# SM 34:2

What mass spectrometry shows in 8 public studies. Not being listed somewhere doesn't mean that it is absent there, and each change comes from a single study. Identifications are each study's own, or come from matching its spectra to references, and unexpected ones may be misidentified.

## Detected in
- blood plasma (Homo sapiens) [2 studies]
- blood plasma (Mus musculus) [2 studies]
- whole body (Anopheles coluzzii with Plasmodium falciparum) [1 study]
- colorectal cancer organoids (Homo sapiens) [1 study]
- blood serum (Homo sapiens) [1 study]
- CD8-positive T cells (Mus musculus) [1 study]

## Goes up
- 12 h activation vs naive (0 h), in splenic CD8+ T cells from 8-week-old C57BL/6J mice, cultured in vitro: 2.8× (n=3)
- 24 h activation vs naive (0 h), in splenic CD8+ T cells from 8-week-old C57BL/6J mice, cultured in vitro: 2.8× (n=3)
- 48 h activation vs naive (0 h), in splenic CD8+ T cells from 8-week-old C57BL/6J mice, cultured in vitro: 4.2× (n=3)
- 96 h after activation vs naive (0 h), in splenic CD8+ T cells from 8-week-old C57BL/6J mice, cultured in vitro: 6.9× (n=3)